Metabolites detected in cecal contents of Chahua broiler chickens (positive-ion LC-MS)

Chahua broiler chickens on a corn and soybean meal diet were given plain drinking water, water containing a Moringa oleifera ethanol extract, or water with the antibiotic bacitracin zinc. At 56 days of age, cecal contents were collected, extracted with cold methanol and profiled by untargeted liquid chromatography–mass spectrometry in positive-ion mode. Compounds were named by matching spectra to databases. The list combines all three groups.

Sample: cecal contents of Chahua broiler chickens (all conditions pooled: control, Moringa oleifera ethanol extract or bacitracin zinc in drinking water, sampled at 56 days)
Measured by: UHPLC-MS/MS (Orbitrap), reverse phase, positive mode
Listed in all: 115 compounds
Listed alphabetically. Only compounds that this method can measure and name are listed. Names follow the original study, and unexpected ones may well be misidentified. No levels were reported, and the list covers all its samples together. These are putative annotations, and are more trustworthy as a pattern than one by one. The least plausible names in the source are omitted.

1-Methyladenine; 1-Methyladenosine; 1-Methylguanine; 2-Aminoadipic acid; 2-Hydroxy-3-methylbutyric acid; 2-Methylbutyrylcarnitine; 3-Hydroxykynurenine; 4-Acetamidobutanoic acid; 4-Guanidinobutanoic acid; 4-Hydroxybenzoic acid; 5-Hydroxyindoleacetic acid; 7-Methylguanine; 7-Methylxanthine; Adenine; Adenosine; Ala-Ala; Ala-Ile; Ala-Leu; Ala-Lys; Ala-Pro.
Ala-Trp; Ala-Tyr; Ala-Val; Anserine; Arginine; Asparagine; Betaine; Cadaverine; Carbamoylaspartic acid; Carnitine; Carnosine; Choline; Citrulline; Creatine; Creatinine; Cyclo(Leu-Pro); Cyclo(Pro-Tyr); Cytidine; dAMP; Deoxyadenosine.
Deoxycytidine; Dihydroferulic acid; GABA; gamma-Glu-Leu; Genistein; Glu-Thr; Glucose; Glutamic acid; Glutamine; Glutathione; Gly-Leu; Gly-Phe; Gly-Pro; Gly-Tyr; Gly-Val; Glycitein; Hippuric acid; Histamine; Histidine; Hydroxyproline.
Hypoxanthine; Imidazoleacetic acid; Indole; Indole-3-acetic acid; Indoleacrylic acid; Indolelactic acid; Inosine; Kynurenic acid; Leu-Ala; Leu-Pro; Lysine; Methionine; Methionine sulfoxide; N-Acetylarginine; N-Acetylcadaverine; N-Acetylglucosamine; N-Acetylhistidine; N-Acetylleucine; N-Acetylmethionine; N-Acetylornithine.
N-Acetylphenylalanine; N-Acetylputrescine; N-Acetylvaline; N6,N6,N6-Trimethyllysine; N6-Acetyllysine; N8-Acetylspermidine; Nicotinamide; Nicotinic acid; Phe-Phe; Phenylalanine; Phytosphingosine; Pipecolic acid; Pro-Leu; Proline; Pyridoxal; Pyridoxamine; Pyridoxine; Pyroglutamic acid; Riboflavin; Serine.
Spermidine; Spermine; Sphinganine; Thr-Leu; Threonine; Thymine; Tryptophan; Tyrosine; Uracil; Uric acid; Urocanic acid; Val-Phe; Val-Pro; Valine; Xanthine.

Polyamines and their acetylated forms appear, including cadaverine, spermidine, spermine, N-acetylputrescine and N8-acetylspermidine; cadaverine in particular is largely produced by bacterial decarboxylation of lysine. Tryptophan breakdown products also appear, among them indole, indole-3-acetic acid, indolelactic acid and kynurenic acid. The soy isoflavones genistein and glycitein most likely come from the diet, and the many short dipeptides probably reflect digestion of dietary and host protein.